Title: Metabolites in exponentially growing Saccharomyces cerevisiae after inhibition of analog-sensitive PKA

Yeast with analog-sensitive alleles of the PKA catalytic subunits were grown exponentially in synthetic medium, with or without a bulky ATP-analogue inhibitor that selectively blocks the engineered kinase. PKA is the cAMP-dependent kinase that couples glucose availability to growth and ribosome production. Polar metabolites were extracted from whole cells collected on filters.

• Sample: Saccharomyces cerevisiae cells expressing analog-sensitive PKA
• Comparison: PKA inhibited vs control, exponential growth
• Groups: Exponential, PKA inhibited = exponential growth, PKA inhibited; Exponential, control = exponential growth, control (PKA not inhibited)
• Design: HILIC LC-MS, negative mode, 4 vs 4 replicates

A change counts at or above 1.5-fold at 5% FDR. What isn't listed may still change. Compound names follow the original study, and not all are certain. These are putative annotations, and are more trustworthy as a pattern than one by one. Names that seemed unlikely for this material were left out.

Of 61 compounds compared, 1 was higher and none lower in “Exponential, PKA inhibited” than in “Exponential, control”.

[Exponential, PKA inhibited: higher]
{"Compound": "Cytidine", "Fold change": "3.1x", "Same direction in": "4/4"}

The pyrimidine nucleoside cytidine passes the threshold and is higher in PKA-inhibited growing cells.